**Methyl decanoate**

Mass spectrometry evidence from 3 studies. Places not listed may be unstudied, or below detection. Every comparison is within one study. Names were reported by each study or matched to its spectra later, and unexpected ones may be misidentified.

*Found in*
  sebum (Homo sapiens): 1 study
  cheese (Ovis aries with Penicillium roqueforti): 1 study

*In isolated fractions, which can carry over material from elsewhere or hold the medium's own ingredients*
  adipocytes, culture medium (Mus musculus): 1 study